# Asparagine (entries 1 to 227 of 681)

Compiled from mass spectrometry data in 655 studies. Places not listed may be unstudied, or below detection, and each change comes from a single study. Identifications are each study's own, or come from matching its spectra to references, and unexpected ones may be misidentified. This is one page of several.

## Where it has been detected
- blood plasma (Homo sapiens) | 39 studies
- blood serum (Mus musculus) | 29 studies
- blood serum (Homo sapiens) | 27 studies
- liver (Mus musculus) | 26 studies
- feces (Homo sapiens) | 23 studies
- feces (Mus musculus) | 23 studies
- blood plasma (Mus musculus) | 14 studies
- urine (Homo sapiens) | 11 studies
- heart (Mus musculus) | 8 studies
- blood (Homo sapiens) | 7 studies
- leaf (Arabidopsis thaliana) | 6 studies
- colon contents (Mus musculus) | 6 studies
- cecal contents (Mus musculus) | 5 studies
- bone marrow-derived macrophages (Mus musculus) | 5 studies
- blood serum (Rattus norvegicus) | 5 studies
- cultured cells (Staphylococcus aureus) | 5 studies
- head (Drosophila melanogaster) | 4 studies
- gastrocnemius muscle (Mus musculus) | 4 studies
- blood plasma (Rattus norvegicus) | 4 studies
- liver (Rattus norvegicus) | 4 studies
- cultured cells (Saccharomyces cerevisiae) | 4 studies
- blood serum (Bos taurus) | 3 studies
- milk (Bos taurus) | 3 studies
- cultured cells (Chlamydomonas reinhardtii) | 3 studies
- larva (Danio rerio) | 3 studies
- cultured cells (Escherichia coli) | 3 studies
- HEK293 cells (Homo sapiens) | 3 studies
- MDA-MB-231 cells (Homo sapiens) | 3 studies
- red blood cells (Homo sapiens) | 3 studies
- bone marrow-derived dendritic cells (Mus musculus) | 3 studies
- brain (Mus musculus) | 3 studies
- longissimus dorsi muscle (Ovis aries) | 3 studies
- blood serum (Sus scrofa) | 3 studies
- leaf (Arabidopsis thaliana with Pseudomonas syringae) | 2 studies
- root (Arabidopsis thaliana) | 2 studies
- shoot (Arabidopsis thaliana) | 2 studies
- feces (Bos taurus) | 2 studies
- cultured cells (Candida albicans) | 2 studies
- cultured cells (Candida glabrata) | 2 studies
- intestinal contents (Cyprinus carpio) | 2 studies
- liver (Eleutheronema tetradactylum) | 2 studies
- hepatopancreas (Eriocheir sinensis) | 2 studies
- blood serum (Gallus gallus) | 2 studies
- cecal contents (Gallus gallus) | 2 studies
- root (Glycine max) | 2 studies
- liver (Homo sapiens) | 2 studies
- A549 cells (Homo sapiens) | 2 studies
- HepG2 cells (Homo sapiens) | 2 studies
- AGS cells (Homo sapiens) | 2 studies
- saliva (Homo sapiens) | 2 studies
- cerebrospinal fluid (Homo sapiens) | 2 studies
- Jurkat cells (Homo sapiens) | 2 studies
- breast milk (Homo sapiens) | 2 studies
- THP-1 cells (Homo sapiens) | 2 studies
- cultured cells (Komagataella phaffii) | 2 studies
- intestinal contents (Larimichthys crocea) | 2 studies
- promastigotes (Leishmania donovani) | 2 studies
- shoot (Lotus japonicus) | 2 studies
- blood plasma (Macaca mulatta with Plasmodium knowlesi) | 2 studies
- RAW264.7 cells (Mus musculus) | 2 studies
- lung (Mus musculus) | 2 studies
- hepatocellular carcinoma (Mus musculus) | 2 studies
- colon (Mus musculus) | 2 studies
- intestinal contents (Mus musculus) | 2 studies
- kidney (Mus musculus) | 2 studies
- cerebral cortex (Mus musculus) | 2 studies
- quadriceps muscle (Mus musculus) | 2 studies
- liver (Oncorhynchus mykiss) | 2 studies
- grain (Oryza sativa) | 2 studies
- cultured cells (Salmonella enterica) | 2 studies
- cultured cells (Schizosaccharomyces pombe) | 2 studies
- tuber (Solanum tuberosum) | 2 studies
- cultured cells (Streptococcus pneumoniae) | 2 studies
- milk (Sus scrofa) | 2 studies
- cultured cells (Thalassiosira pseudonana) | 2 studies
- leaf (Triticum aestivum) | 2 studies
- bloodstream form (Trypanosoma brucei) | 2 studies
- cultured cells (Acidithiobacillus ferrooxidans) | 1 study
- cultured cells (Acinetobacter baumannii) | 1 study
- intestinal contents (Acrossocheilus fasciatus) | 1 study
- salivary gland (Aedes aegypti) | 1 study
- skin (Ahaetulla prasina) | 1 study
- leaf (Amaranthus caudatus) | 1 study
- seed (Amaranthus caudatus) | 1 study
- leaf (Amaranthus cruentus) | 1 study
- seed (Amaranthus cruentus) | 1 study
- leaf (Amaranthus hypochondriacus) | 1 study
- seed (Amaranthus hypochondriacus) | 1 study
- jejunal contents (Anas platyrhynchos) | 1 study
- feces (Andrias davidianus) | 1 study
- whole body (Anopheles coluzzii with Plasmodium falciparum) | 1 study
- embryo (Anopheles gambiae) | 1 study
- abdomen (Apis mellifera) | 1 study
- hindgut (Apis mellifera) | 1 study
- liver (Aquarana catesbeiana) | 1 study
- leaf (Arabidopsis lyrata) | 1 study
- leaf (Arabidopsis thaliana with Botrytis cinerea) | 1 study
- whole plant (Arabidopsis thaliana) | 1 study
- seedling (Arabidopsis thaliana) | 1 study
- cell suspension culture (Arabidopsis thaliana) | 1 study
- aerial parts (Arabidopsis thaliana) | 1 study
- seed (Arabidopsis thaliana) | 1 study
- leaf (Arachis hypogaea) | 1 study
- root (Arachis hypogaea) | 1 study
- shoot (Arachis hypogaea) | 1 study
- thallus (Asterella gracilis) | 1 study
- thallus (Athalamia hyalina) | 1 study
- polyp (Aurelia coerulea) | 1 study
- polyp (Aurelia coerulea with Bacillus paramycoides) | 1 study
- fruiting body (Auricularia heimuer) | 1 study
- grain (Avena sativa) | 1 study
- taproot (Beta vulgaris) | 1 study
- brain (Bombus terrestris) | 1 study
- hemolymph (Bombus terrestris) | 1 study
- midgut (Bombyx mori) | 1 study
- whole organism (Bombyx mori) | 1 study
- whole larva (Bombyx mori) | 1 study
- lung (Bos grunniens) | 1 study
- liver (Bos grunniens) | 1 study
- milk (Bos grunniens) | 1 study
- rectal contents (Bos taurus) | 1 study
- colostrum (Bos taurus) | 1 study
- mammary epithelial cells (Bos taurus) | 1 study
- rumen fluid (Bos taurus) | 1 study
- urine (Bos taurus) | 1 study
- blood plasma (Bos taurus) | 1 study
- mesophyll cells (Brassica napus) | 1 study
- guard cells (Brassica napus) | 1 study
- shoot (Brassica napus) | 1 study
- milk (Bubalus bubalis) | 1 study
- whole organism (Caenorhabditis elegans) | 1 study
- young adult (Caenorhabditis elegans) | 1 study
- copepodite (Calanus helgolandicus with Calanus finmarchicus) | 1 study
- leaf (Camelina sativa) | 1 study
- leaf (Camellia sinensis) | 1 study
- tea infusion (Camellia sinensis) | 1 study
- milk (Camelus bactrianus) | 1 study
- blood serum (Canis lupus familiaris) | 1 study
- blood plasma (Canis lupus familiaris) | 1 study
- skin (Capra hircus) | 1 study
- rumen fluid (Capra hircus) | 1 study
- rectal contents (Capra hircus) | 1 study
- milk (Capra hircus) | 1 study
- ovary (Capra hircus) | 1 study
- uterus (Capra hircus) | 1 study
- cultured cells (Chaetoceros affinis) | 1 study
- seed (Chenopodium quinoa) | 1 study
- cultured cells (Chlorella sp.) | 1 study
- Vero cells (Chlorocebus aethiops) | 1 study
- cultured cells (Chromochloris zofingiensis) | 1 study
- fruit pith (Citrus reticulata) | 1 study
- pistil (Clematis) | 1 study
- leaf (Cucumis sativus) | 1 study
- hypocotyl (Cucurbita moschata) | 1 study
- xylem (Dalbergia odorifera) | 1 study
- larva (Danio rerio with Streptococcus pneumoniae) | 1 study
- intestine (Danio rerio) | 1 study
- whole body (Drosophila melanogaster) | 1 study
- hemolymph (Drosophila melanogaster) | 1 study
- muscle (Drosophila melanogaster) | 1 study
- brain (Eleutheronema tetradactylum) | 1 study
- intestine (Eleutheronema tetradactylum) | 1 study
- milk (Equus asinus) | 1 study
- blood plasma (Equus caballus) | 1 study
- milk (Equus caballus) | 1 study
- floral nectar (Eriobotrya japonica) | 1 study
- honey (Eriobotrya japonica) | 1 study
- cultured cells (Euglena gracilis) | 1 study
- feces (Felis catus) | 1 study
- cultured cells (Fistulifera pelliculosa) | 1 study
- root (Fragaria x ananassa) | 1 study
- fruit (Fragaria x ananassa) | 1 study
- fruit (Fragaria × ananassa) | 1 study
- mycelium (Fusarium oxysporum) | 1 study
- fine root (Galium mollugo) | 1 study
- lung (Gallus gallus) | 1 study
- lung (Gallus gallus with Avian orthoavulavirus 1) | 1 study
- intestinal contents (Gallus gallus) | 1 study
- cecum (Gallus gallus) | 1 study
- jejunal contents (Gallus gallus) | 1 study
- feces (Gallus gallus) | 1 study
- liver (Gallus gallus) | 1 study
- tuber (Gastrodia elata with Heyndrickxia coagulans) | 1 study
- cultured cells (Gephyrocapsa oceanica) | 1 study
- trophozoites (Giardia duodenalis) | 1 study
- trophozoites (Giardia duodenalis with Giardia lamblia virus) | 1 study
- hemolymph (Glossina morsitans morsitans) | 1 study
- hypocotyl (Glycine max with Rhizoctonia solani) | 1 study
- fermented soybean (Glycine max) | 1 study
- tempeh (Glycine max with Rhizopus sp.) | 1 study
- seed (Glycine max) | 1 study
- stem (Glycine max) | 1 study
- leaf (Glycine soja) | 1 study
- root (Glycine soja) | 1 study
- cultured cells (Hannaella zeae) | 1 study
- erythroblasts (Homo sapiens) | 1 study
- iPSC-derived cardiomyocytes (Homo sapiens) | 1 study
- HONE-1 cells (Homo sapiens) | 1 study
- HL-60 cells (Homo sapiens) | 1 study
- HAP1 cells (Homo sapiens) | 1 study
- carotid atherosclerotic plaque (Homo sapiens) | 1 study
- granulosa cells (Homo sapiens) | 1 study
- KGN cells (Homo sapiens) | 1 study
- follicular fluid (Homo sapiens) | 1 study
- vaginal secretion (Homo sapiens) | 1 study
- iPSC-derived neural cells (Homo sapiens) | 1 study
- vagina (Homo sapiens) | 1 study
- brain organoids (Homo sapiens) | 1 study
- H1792 cells (Homo sapiens) | 1 study
- colostrum (Homo sapiens) | 1 study
- HK-2 cells (Homo sapiens) | 1 study
- U2OS cells (Homo sapiens) | 1 study
- dried blood spot (Homo sapiens) | 1 study
- colon (Homo sapiens) | 1 study
- THLE-2 cells (Homo sapiens) | 1 study
- RPTEC/TERT1 cells (Homo sapiens) | 1 study
- left atrial appendage (Homo sapiens) | 1 study
- monocytes (Homo sapiens) | 1 study
- thrombus (Homo sapiens) | 1 study
- nasal mucosa (Homo sapiens) | 1 study
- adipose tissue (Homo sapiens) | 1 study
- skin fibroblasts (Homo sapiens) | 1 study
- seminal plasma (Homo sapiens) | 1 study
- platelets (Homo sapiens) | 1 study
- A549 cells (Homo sapiens with Alphainfluenzavirus influenzae) | 1 study
- pluripotent stem cells (Homo sapiens) | 1 study
- definitive endoderm (Homo sapiens) | 1 study